## Carotenoid, chlorophyll and tocopherol levels through berry development in irrigated and water-stressed Tocai Friulano grapevines

Field-grown Tocai Friulano grapevines were either irrigated to keep stem water potential above −0.8 MPa or left unirrigated through a drought season, with only a few rescue irrigations around 67–76 days after flowering. Whole berries were sampled six times, from 27 days after flowering to harvest at 93 days. Veraison, the onset of ripening when berries soften and begin to accumulate sugar, falls around the middle of this series. Pigments and tocopherols were measured by liquid chromatography with diode-array detection.

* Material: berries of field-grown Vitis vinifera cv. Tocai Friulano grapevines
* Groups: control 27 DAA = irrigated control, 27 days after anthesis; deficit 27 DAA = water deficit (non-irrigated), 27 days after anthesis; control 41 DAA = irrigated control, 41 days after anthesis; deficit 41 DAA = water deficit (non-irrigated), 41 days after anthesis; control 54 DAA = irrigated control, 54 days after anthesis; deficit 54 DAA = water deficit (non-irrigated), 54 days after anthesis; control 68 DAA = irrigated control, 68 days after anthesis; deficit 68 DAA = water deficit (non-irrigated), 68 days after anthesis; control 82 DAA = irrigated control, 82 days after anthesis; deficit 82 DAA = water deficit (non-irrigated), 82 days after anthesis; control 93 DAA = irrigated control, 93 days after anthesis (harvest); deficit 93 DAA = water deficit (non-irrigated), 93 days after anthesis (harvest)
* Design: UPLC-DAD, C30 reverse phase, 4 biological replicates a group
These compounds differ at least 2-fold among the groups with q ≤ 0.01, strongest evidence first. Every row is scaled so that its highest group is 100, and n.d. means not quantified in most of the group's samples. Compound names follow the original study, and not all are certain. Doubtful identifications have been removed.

| molecule | control 27 DAA | deficit 27 DAA | control 41 DAA | deficit 41 DAA | control 54 DAA | deficit 54 DAA | control 68 DAA | deficit 68 DAA | control 82 DAA | deficit 82 DAA | control 93 DAA | deficit 93 DAA |
| --- | --- | --- | --- | --- | --- | --- | --- | --- | --- | --- | --- | --- |
| Violaxanthin | 94 | 97 | 100 | 93 | 100 | 93 | 22 | 9 | 14 | 13 | 34 | 18 |
| Lutein 5,6-epoxide | 91 | 93 | 73 | 100 | 67 | 59 | 20 | 13 | 18 | 14 | 22 | 16 |
| Neoxanthin | 88 | 89 | 71 | 100 | 65 | 58 | 20 | 13 | 18 | 15 | 25 | 19 |
| alpha-Tocopherol | 13 | 14 | 18 | 20 | 26 | 25 | 22 | 20 | 46 | 60 | 68 | 100 |
| beta-Carotene | 76 | 80 | 81 | 100 | 75 | 79 | 27 | 15 | 28 | 26 | 35 | 31 |
| Lutein | 72 | 77 | 73 | 100 | 59 | 58 | 22 | 17 | 22 | 19 | 26 | 22 |
| Chlorophyll b | 91 | 90 | 78 | 100 | 61 | 62 | 27 | 20 | 28 | 22 | 31 | 22 |
| 9-cis-beta-Carotene | 72 | 76 | 82 | 100 | 73 | 83 | 29 | 20 | 29 | 29 | 34 | 36 |
| Zeaxanthin | 22 | 21 | 22 | 27 | 15 | 17 | 29 | 37 | 74 | 100 | 57 | 92 |
| gamma-Tocopherol | 100 | 98 | 56 | 65 | 60 | 54 | 34 | 49 | 56 | 71 | 55 | 65 |
| Antheraxanthin | 84 | 83 | 72 | 67 | 53 | 65 | 60 | 49 | 73 | 80 | 100 | 99 |

Violaxanthin, neoxanthin, lutein, lutein 5,6-epoxide, beta-carotene and chlorophyll b all stay high through 54 days and then fall to roughly a tenth to a third of their peak from 68 days onward, as green berry tissue turns into ripening fruit. Zeaxanthin and alpha-tocopherol do the opposite and are highest late in ripening, most of all in the unirrigated vines. Antheraxanthin and gamma-tocopherol change comparatively little across the series.